**TG 18:0_22:6_22:6**

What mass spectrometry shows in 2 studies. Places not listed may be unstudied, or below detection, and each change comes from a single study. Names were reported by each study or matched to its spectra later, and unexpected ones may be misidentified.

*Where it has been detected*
retina (Mus musculus): 1 study

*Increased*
brain hemisphere of adult male mice; transient MCAO (5 days, control liposomes) vs sham: 4.1× (n=5)

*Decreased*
brain hemisphere of adult male mice; clodronate liposomes vs control liposomes, both 5 days after transient MCAO: 2.2× (n=5)